## Metabolites in right-sided colon tumours versus normal colon tissue from men (HILIC positive-mode LC-MS)

Tumours from the right side of the colon (cecum, ascending colon and hepatic flexure), stage I to III, were collected at surgery from men aged 55 or older who had received no chemotherapy beforehand. They are compared with normal colon tissue taken at the resection margin, away from the tumour. All patients had a standard bowel preparation and intravenous antibiotics shortly before surgery. Snap-frozen tissue was extracted and profiled by hydrophilic interaction chromatography with positive-ion mass spectrometry.

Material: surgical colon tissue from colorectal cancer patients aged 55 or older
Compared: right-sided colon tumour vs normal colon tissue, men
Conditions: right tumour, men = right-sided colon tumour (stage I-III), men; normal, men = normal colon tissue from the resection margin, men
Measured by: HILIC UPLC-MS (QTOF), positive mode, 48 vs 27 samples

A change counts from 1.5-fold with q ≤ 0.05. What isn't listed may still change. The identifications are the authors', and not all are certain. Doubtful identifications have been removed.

Of 5 compounds tested, 1 was higher and none lower in “right tumour, men” than in “normal, men”.

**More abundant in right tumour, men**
ADMA: 2.6-fold, 42/48 agree, q=7e-05.

Few identified metabolites were tested in this comparison. Asymmetric dimethylarginine (ADMA), a methylated arginine released when proteins are broken down and an inhibitor of nitric oxide synthase, is higher in the tumours. A similar shift appears in left-sided tumours and in tumours from women, so it reflects tumour tissue in general rather than right-sided disease in men. The normal tissue comes from a smaller set of patients and is not necessarily paired with each tumour.